== Lipid species annotated in Emiliania huxleyi cultures, uninfected and infected with the coccolithovirus EhV201 ==

Emiliania huxleyi is a bloom-forming marine haptophyte alga whose blooms are commonly terminated by lytic infection with large double-stranded DNA coccolithoviruses such as EhV201. Lipid extracts from infected and uninfected liquid cultures, and from viral plaques grown on soft agarose, were profiled by reverse-phase liquid chromatography with tandem mass spectrometry. The list names lipids found across all these samples together and gives no amounts. Annotations rest on accurate mass and fragmentation, so they are putative, and the sulfonium-containing PDPT class was characterised only at the class level.

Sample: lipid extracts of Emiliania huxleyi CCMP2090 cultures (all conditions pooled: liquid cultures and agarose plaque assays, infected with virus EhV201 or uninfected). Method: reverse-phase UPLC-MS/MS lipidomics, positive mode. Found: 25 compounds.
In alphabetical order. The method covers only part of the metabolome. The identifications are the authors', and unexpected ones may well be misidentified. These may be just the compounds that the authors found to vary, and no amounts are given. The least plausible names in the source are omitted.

• DGCC 15:0_22:6
• DGTS 15:0_18:1
• PC 15:0_22:6
• PDPT 14:0_14:0
• PDPT 14:0_18:1
• PDPT 15:0_18:1
• PDPT 15:0_22:6
• PDPT 16:0_18:1
• PE 33:1
• TG 14:0_15:0_18:1
• TG 14:0_16:0_18:1
• TG 15:0_15:0_18:5
• TG 15:0_16:0_18:1
• TG 15:0_16:0_22:6
• TG 15:0_18:0_18:1
• TG 15:0_18:0_22:6
• TG 15:0_18:1_18:1
• TG 15:0_18:1_18:2
• TG 15:0_18:1_18:3
• TG 15:0_18:1_18:4
• TG 15:0_18:1_18:5
• TG 15:0_18:1_22:0
• TG 15:0_18:1_22:6
• TG 15:0_18:5_22:0
• TG 15:0_22:6_22:6

Most of the listed species carry pentadecanoic acid (15:0), an odd-chain fatty acid, mainly within triacylglycerols but also in phosphatidylcholine, the betaine lipids DGCC and DGTS, and the sulfonioglycerolipid PDPT. The 18:5 chains seen in several triacylglycerols are a polyunsaturated fatty acid typical of haptophytes. Because infected and uninfected material were pooled, the list cannot show which lipids are specific to either state.